Mouse lung metabolites across endotoxin injury and Lactobacillus johnsonii treatment, negative-mode LC-MS

Mice were given Lactobacillus johnsonii, a lactic acid gut bacterium, or PBS for 14 days, and were challenged with endotoxin (lipopolysaccharide, LPS) or PBS. LPS is the outer-membrane glycolipid of Gram-negative bacteria and triggers acute lung injury with inflammation and edema. Whole lungs from the four groups were profiled by untargeted LC-MS in negative ion mode.

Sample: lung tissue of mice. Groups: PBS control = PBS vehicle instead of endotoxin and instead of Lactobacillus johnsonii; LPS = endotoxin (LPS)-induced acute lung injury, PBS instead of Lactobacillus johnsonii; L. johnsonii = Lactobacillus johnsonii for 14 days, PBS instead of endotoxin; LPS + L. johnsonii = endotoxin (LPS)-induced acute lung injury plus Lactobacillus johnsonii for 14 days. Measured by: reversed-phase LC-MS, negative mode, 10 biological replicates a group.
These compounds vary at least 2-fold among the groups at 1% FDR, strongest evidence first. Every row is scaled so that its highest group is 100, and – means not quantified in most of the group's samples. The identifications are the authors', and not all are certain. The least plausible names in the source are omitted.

PC O-16:0_18:2: PBS control = 24, LPS = 100, L. johnsonii = 17, LPS + L. johnsonii = 70; Cytidine: PBS control = 87, LPS = 32, L. johnsonii = 100, LPS + L. johnsonii = 22; CMP: PBS control = 100, LPS = 34, L. johnsonii = 64, LPS + L. johnsonii = 29; 3-Hydroxybutyric acid: PBS control = 27, LPS = 41, L. johnsonii = 45, LPS + L. johnsonii = 100; PC 14:0_16:1: PBS control = 100, LPS = 46, L. johnsonii = 88, LPS + L. johnsonii = 49; 1-Methyluric acid: PBS control = 45, LPS = 100, L. johnsonii = 37, LPS + L. johnsonii = 78.

Cytidine and CMP are lowest in the two endotoxin-challenged groups, whereas the ether lipid PC O-16:0_18:2 is highest in them. 3-Hydroxybutyric acid peaks in mice that received both endotoxin and the bacterium.